**Metabolites detected in Staphylococcus aureus ATCC 29213 cell pellets by positive-mode LC-MS**

Staphylococcus aureus ATCC 29213 was grown untreated or exposed for 2 h to florfenicol or to F8, each at four times its minimum inhibitory concentration. F8 is a synthetic antibacterial built on the florfenicol scaffold and proposed to bind ornithine carbamoyltransferase (ArcB), an enzyme of arginine degradation. Washed cell pellets were extracted with methanol–water and analysed by reverse-phase UHPLC-MS/MS in positive ion mode. The list gives the names reported across all conditions together, without amounts.

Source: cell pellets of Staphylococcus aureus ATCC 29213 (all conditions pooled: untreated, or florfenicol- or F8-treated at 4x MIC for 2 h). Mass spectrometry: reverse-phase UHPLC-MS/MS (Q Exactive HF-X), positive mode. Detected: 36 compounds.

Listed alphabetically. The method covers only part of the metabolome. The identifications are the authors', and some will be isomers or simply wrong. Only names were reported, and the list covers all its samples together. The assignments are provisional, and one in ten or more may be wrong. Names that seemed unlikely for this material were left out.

5'-Methylthioadenosine; Acetyl-CoA; Adenosine; ADP; Ala-Leu; Ala-Phe; Asp-Leu; Asp-Met; Aspartic acid; Betaine; Biotin; Coenzyme A; Cystathionine; Cytidine; Deoxyadenosine.
FAD; FMN; Glutamic acid; Glycerophosphocholine; Guanine; Hypoxanthine; Ile-Ile; Ile-Phe; Isoleucine; Leu-Ala; Leu-Val; Lysine; N2-Acetylornithine; NAD+; Nicotinic acid.
Ornithine; Riboflavin; S-Adenosylmethionine; Spermidine; Thymine; Uracil.

The list includes nucleobases and nucleosides, short dipeptides, and cofactors such as FMN, FAD, NAD+ and S-adenosylmethionine. Ornithine and N2-acetylornithine belong to arginine metabolism. Betaine and glycerophosphocholine may partly come from the growth medium, because staphylococci take up betaine as an osmoprotectant.